Volatile compounds in salt marsh tidal creek surface sediment, Venice lagoon

Surface sediment from the top 2.5 cm of tidal creeks in a salt marsh of the Venice lagoon, Italy, was sampled at low tide from both a natural and a restored area and frozen at once. Volatile organic compounds were analysed by headspace gas chromatography–mass spectrometry and named by spectral library matching, so identities are tentative. Such volatiles mostly come from microbial breakdown of organic matter, with some input from marsh plants, algae and animals.

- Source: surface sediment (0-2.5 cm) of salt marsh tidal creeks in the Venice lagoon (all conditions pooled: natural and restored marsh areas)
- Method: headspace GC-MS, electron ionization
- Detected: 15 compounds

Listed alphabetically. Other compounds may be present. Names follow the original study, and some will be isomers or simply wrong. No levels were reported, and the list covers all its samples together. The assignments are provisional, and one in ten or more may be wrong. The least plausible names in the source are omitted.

1-Ethyl-2-methylbenzene; 2-Decanone; 2-Heptanone; 2-Nonanone; 2-Octanone; 2-Phenylethanol; 2-Undecanone; Benzaldehyde; Dimethyl disulfide; Dimethyl sulfide; Hexadecane; Indole; Nonanal; p-Cresol; Pentadecane.

Dimethyl sulfide and dimethyl disulfide are products of microbial organosulphur turnover, such as breakdown of dimethylsulfoniopropionate and methionine, and are typical of marine sediments. Indole, p-cresol and 2-phenylethanol are products of bacterial degradation of aromatic amino acids. The list also holds a series of methyl ketones from 2-heptanone to 2-undecanone, together with medium-chain alkanes.